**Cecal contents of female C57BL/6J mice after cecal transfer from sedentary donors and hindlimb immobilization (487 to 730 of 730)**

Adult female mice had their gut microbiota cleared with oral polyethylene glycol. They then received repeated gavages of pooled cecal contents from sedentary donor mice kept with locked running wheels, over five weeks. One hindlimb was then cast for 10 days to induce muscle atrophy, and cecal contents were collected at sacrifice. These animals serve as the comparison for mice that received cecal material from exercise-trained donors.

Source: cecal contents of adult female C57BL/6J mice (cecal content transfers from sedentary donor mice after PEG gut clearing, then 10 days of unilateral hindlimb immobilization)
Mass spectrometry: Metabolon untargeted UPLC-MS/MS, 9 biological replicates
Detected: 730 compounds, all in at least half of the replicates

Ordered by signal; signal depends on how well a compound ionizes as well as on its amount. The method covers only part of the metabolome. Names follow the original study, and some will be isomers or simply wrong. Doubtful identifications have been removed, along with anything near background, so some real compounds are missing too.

rank	compound
487	3beta-Hydroxy-5-cholestenoic acid
488	PS 18:0_18:1
489	gamma-Glu-Met
490	2-Hydroxy-4-(methylthio)butanoic acid
491	1-Methyl-5-imidazolelactic acid
492	3beta-Hydroxy-5-cholenoic acid
493	PE O-18:0 (tentative)
494	Cytidylyl-(3'-5')-guanosine
495	Pentonic acid (tentative)
496	1-Deoxysphinganine
497	N-Acetylglutamine
498	Cysteic acid
499	Serotonin
500	alpha-Tocotrienol
501	N6-Methyllysine
502	CAR 16:1 (tentative)
503	Desaminotyrosine
504	3-Aminoisobutyric acid
505	Indole-3-propionic acid
506	FA 20:1;DC (tentative)
507	Soyasaponin II
508	N-Acetylarginine
509	Oleanolic acid
510	4-Hydroxyphenylacetic acid
511	gamma-Glu-Phe
512	O-Sulfotyrosine
513	Uridylyl-(3'-5')-guanosine
514	Quinolinic acid
515	Phenyllactic acid
516	Pyroglutamylalanine (tentative)
517	3-Hydroxydodecanedioic acid (tentative)
518	Guanidoacetic acid
519	LPE O-16:0 (tentative)
520	Stachydrine
521	Biopterin
522	Glycodeoxycholic acid
523	5-Methylcytosine
524	Eriodictyol
525	gamma-Glu-Thr
526	3-(3-Hydroxyphenyl)propionic acid sulfate
527	N-Acetylputrescine
528	DG 16:0_18:2 (tentative)
529	Inositol pentakisphosphate
530	Indole-3-acetic acid
531	3-Dehydroshikimic acid
532	4-Acetamidobutanoic acid
533	LPE 18:2 (tentative)
534	2,4,6-Trihydroxybenzoic acid
535	Glu-Glu
536	N-Acetyl-2-aminoadipic acid
537	gamma-Glu-Ile (tentative)
538	epsilon-(gamma-Glutamyl)lysine
539	Phenol sulfate
540	3-Hydroxybutyric acid
541	FAHFA 18:1/18:0;O
542	N-Acetylasparagine
543	PC 18:0_20:4
544	MG 15:0
545	N-Oleoyl taurine
546	Gentisic acid
547	DGDG 18:2_18:2 (tentative)
548	Inositol 1-phosphate
549	4-Hydroxybenzoic acid
550	Pantoic acid
551	FA 24:6
552	N-Linoleoyl serine (tentative)
553	Syringic acid
554	Chiro-inositol
555	3-Hydroxyhexanoic acid
556	Indole-3-carboxylic acid
557	LPS 16:0 (tentative)
558	Glycocholic acid
559	PE P-18:0/20:4 (tentative)
560	3-Hydroxysebacic acid
561	PC 16:0_16:1 (tentative)
562	CAR 14:0
563	N-Acetylisoputreanine
564	FA 16:3
565	Xanthurenic acid
566	25-Hydroxycholesterol sulfate
567	N6-Acetyllysine
568	N-Acetylphenylalanine
569	Salicylic acid
570	PE 16:0_16:1 (tentative)
571	Arabitol or Xylitol
572	LPC 16:0 (tentative)
573	DGMG 16:0 (tentative)
574	3-Methylglutaconic acid
575	3-Indoleglyoxylic acid
576	5-Methyl-2'-deoxycytidine
577	Ergothioneine
578	Isoursodeoxycholic acid sulfate
579	PG 16:0_16:0
580	Tricarballylic acid
581	2-Aminophenol sulfate
582	FAD
583	Inositol tetrakisphosphate
584	CAR 17:0 (tentative)
585	Galactitol
586	N-Formylphenylalanine
587	DGDG 16:0_18:2 (tentative)
588	Methylmalonic acid
589	gamma-Glu-Gln
590	1,5-Anhydroglucitol
591	Pterin
592	N2-Acetyllysine
593	Adipic acid
594	2,3-Dihydroxy-5-methylthio-4-pentenoic acid (tentative)
595	Deoxycholic acid 3-sulfate
596	SPH 17:1;O2
597	Phenylpyruvic acid
598	N-Acetylvaline
599	Tryptamine
600	2'-O-Methyluridine
601	SPB 16:1;O2 (tentative)
602	2-Hydroxyheptanoic acid (tentative)
603	gamma-Glu-Ala
604	Ergosterol
605	gamma-Glu-Tyr
606	PE P-16:0/20:4 (tentative)
607	Trimethylamine N-oxide
608	SM 18:1;O2/24:1 or SM 18:2;O2/24:0 (tentative)
609	4-Amino-5-hydroxymethyl-2-methylpyrimidine
610	Asp-Asp
611	N5-Acetylornithine
612	gamma-Glu-Ser
613	Cer 38:1;O2 (tentative)
614	N-Acetyltyrosine
615	Matairesinol
616	CAR 20:1 (tentative)
617	MG 20:4
618	2-Hydroxyisocaproic acid
619	N1-Methyl-4-pyridone-3-carboxamide
620	N-Acetylglucosamine 6-sulfate
621	Adenosine 2'-phosphate
622	N2,N6-Diacetyllysine
623	Hydroquinone sulfate
624	MG 20:3
625	Nicotinamide riboside
626	MGMG 18:2 (tentative)
627	Dihydrocaffeic acid sulfate
628	Linoleoylglycine
629	Putrescine
630	HexCer 18:1;O2/16:0
631	DIMBOA
632	LPI 18:2 (tentative)
633	N-Acetyl-beta-alanine
634	CAR 20:4
635	Nicotinamide
636	Dimethylmalonic acid
637	PC 16:0_22:6
638	gamma-Glu-Cit (tentative)
639	4-Hydroxyphenylacetic acid sulfate
640	SM 18:1;O2/18:0
641	Imidazoleacetic acid
642	3,5-Dihydroxybenzoic acid
643	PC 18:2_18:3 (tentative)
644	Glycerophosphoinositol (tentative)
645	Hippuric acid
646	CAR 20:3 (tentative)
647	CAR 15:0 (tentative)
648	4-Hydroxyphenylacetylglycine
649	MGDG 18:2_18:3 (tentative)
650	N-Acetylmethionine sulfoxide
651	LPC 24:0
652	LPI 18:1
653	CAR 18:3 (tentative)
654	Cys-Gly
655	N-Stearoyltaurine
656	N-Acetylglucosaminylasparagine
657	Thioproline
658	Phenylacetyltaurine
659	Heptanoic acid
660	SM 33:1;O2 (tentative)
661	Vanillic acid
662	Pimelic acid
663	3-Hydroxysuberic acid
664	Cinnamoylglycine
665	Phenylacetic acid
666	Stigmasterol
667	N-Acetylleucine
668	2-Hydroxy-3-methylpentanoic acid
669	LPC 22:0
670	Vanillactic acid
671	3-Methylglutaric acid or 2-Methylglutaric acid
672	LPC O-16:0
673	Galactosylglycerol
674	PE 18:2_18:2 (tentative)
675	PC 14:0_16:0
676	LPE 20:4 (tentative)
677	Lithocholic acid sulfate
678	SM 18:1;O2/16:0;O (tentative)
679	PI 16:0_18:2
680	PC P-16:0/20:4 (tentative)
681	FA 10:1
682	PC 16:0_18:0
683	N-Formylanthranilic acid
684	N-Palmitoylglycine
685	CAR 12:1
686	N-Butyrylleucine
687	D-Urobilin
688	MG 20:2
689	Digalactosylglycerol (tentative)
690	2'-O-Methylcytidine
691	N-Acetylhistidine
692	Pheophorbide A
693	Uric acid
694	3-Amino-2-piperidone
695	Succinylcarnitine
696	2-Hydroxyphenylacetic acid
697	o-Tyrosine
698	Indoleacetylglycine
699	Carbamoylaspartic acid
700	Cytidylyl-(3'-5')-adenosine
701	4-Hydroxyhippuric acid
702	Palmitoleoyl ethanolamide (tentative)
703	Indoleacrylic acid
704	3,4-Dihydroxyphenylacetic acid
705	Dihydroferulic acid sulfate
706	CAR 5:0;DC
707	p-Cresol sulfate
708	Thiamine monophosphate
709	LPC 20:1 (tentative)
710	N-Acetylhomocitrulline
711	LPC P-16:0 (tentative)
712	Agmatine
713	Genistein glucuronide (tentative)
714	CAR 4:0;OH
715	N-Acetyltryptophan
716	Kynurenine
717	Uridylyl-(3'-5')-adenosine
718	4-Methylcatechol sulfate
719	Biotin
720	Bilirubin (tentative)
721	Palmitoylcholine
722	N-Acetylcysteine
723	5alpha-Pregnane-3beta,20alpha-diol disulfate
724	CAR 6:0;DC
725	N-Carbamoylputrescine
726	N-Butyrylisoleucine
727	2-Aminoadipic acid
728	CAR 20:0 (tentative)
729	Formononetin
730	CAR 20:2 (tentative)